## Etiocholanolone glucuronide

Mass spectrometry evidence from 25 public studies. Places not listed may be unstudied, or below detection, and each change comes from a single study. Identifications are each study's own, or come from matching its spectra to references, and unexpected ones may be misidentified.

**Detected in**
* blood plasma (Homo sapiens) | 15 studies
* blood serum (Homo sapiens) | 8 studies
* urine (Homo sapiens) | 3 studies

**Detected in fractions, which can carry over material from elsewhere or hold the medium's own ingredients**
* urine, extracellular vesicles (Homo sapiens) | 1 study